## Sterol lipids in the midbrain of young and middle-aged female C57BL/6J mice

Midbrains were dissected from female C57BL/6J mice aged 6 weeks or 68 weeks. Sterols were extracted, hydrolysed to free forms, derivatized with picolinic acid and measured by liquid chromatography–ion mobility–tandem mass spectrometry. Brain cholesterol is synthesized in situ, whereas campesterol and beta-sitosterol are plant sterols obtained from food. The younger animals are adolescent and still myelinating.

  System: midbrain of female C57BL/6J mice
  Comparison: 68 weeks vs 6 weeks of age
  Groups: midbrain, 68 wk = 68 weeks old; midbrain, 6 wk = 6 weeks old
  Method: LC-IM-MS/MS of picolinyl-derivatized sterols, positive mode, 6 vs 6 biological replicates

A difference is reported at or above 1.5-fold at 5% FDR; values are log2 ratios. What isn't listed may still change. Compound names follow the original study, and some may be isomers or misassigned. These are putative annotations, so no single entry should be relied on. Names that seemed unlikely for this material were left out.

Of 13 compounds tested, 3 were higher and 1 lower in “midbrain, 68 wk” than in “midbrain, 6 wk”.

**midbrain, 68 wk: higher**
{"Metabolite": "Campesterol", "Log2 ratio": "+0.8", "Replicates agreeing": "6/6", "q": 0.003}
{"Metabolite": "4beta-Hydroxycholesterol", "Log2 ratio": "+0.7", "Replicates agreeing": "6/6", "q": 0.003}
{"Metabolite": "beta-Sitosterol", "Log2 ratio": "+0.7", "Replicates agreeing": "6/6", "q": 0.003}

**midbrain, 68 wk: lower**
{"Name": "7-Dehydrocholesterol", "Log2 ratio": -0.9, "Replicates agreeing": "6/6", "q": "3e-05"}

The older midbrain contains more campesterol, beta-sitosterol and 4beta-hydroxycholesterol. It contains less 7-dehydrocholesterol, the immediate precursor of cholesterol in the Kandutsch–Russell branch of synthesis. Dietary plant sterols reach the brain only in small amounts, so their rise fits gradual accumulation over the lifespan.